**Vibrio harveyi cells exposed to Scytosiphon lomentaria polysaccharides versus untreated cells, positive-ion LC-MS**

Polysaccharides from the brown seaweed Scytosiphon lomentaria are being tested as agents against the aquaculture pathogen Vibrio harveyi. Bacterial cultures were exposed to the polysaccharides or left untreated. Washed cells were then extracted and profiled by reverse-phase UPLC-MS in positive ion mode.

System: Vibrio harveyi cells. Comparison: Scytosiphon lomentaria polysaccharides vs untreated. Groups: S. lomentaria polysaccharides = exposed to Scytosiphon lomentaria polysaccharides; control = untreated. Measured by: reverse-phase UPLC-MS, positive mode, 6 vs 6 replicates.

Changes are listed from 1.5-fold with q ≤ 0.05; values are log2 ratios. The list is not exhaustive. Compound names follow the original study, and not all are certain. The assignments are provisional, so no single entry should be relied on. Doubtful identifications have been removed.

Of 14 compounds tested, 7 were higher and 3 lower in “S. lomentaria polysaccharides” than in “control”.

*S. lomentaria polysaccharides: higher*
  CMP  +3.4
  NAD+  +3.1
  AMP  +2.9
  5'-Methylthioadenosine  +2.0
  Cyclo(Leu-Pro)  +1.0
  Histidine  +0.8
  Cyclo(Phe-Pro)  +0.7

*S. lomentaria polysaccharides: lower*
  LPE 16:1  -1.6
  LPE 14:0  -1.3
  LPE 18:1  -0.6

Nucleotides and cofactors, namely CMP, AMP and NAD+, together with 5'-methylthioadenosine, are higher in treated cells. The lysophosphatidylethanolamines are lower, which points to altered membrane lipid turnover. The biggest folds are among the weaker signals.